# GlcCer 18:1;O2/20:0

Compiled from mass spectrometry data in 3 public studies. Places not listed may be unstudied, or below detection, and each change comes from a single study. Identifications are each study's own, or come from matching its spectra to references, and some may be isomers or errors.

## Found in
* blood plasma (Homo sapiens)  1 study
* blood serum (Homo sapiens)  1 study
* epidermis (Mus musculus)  1 study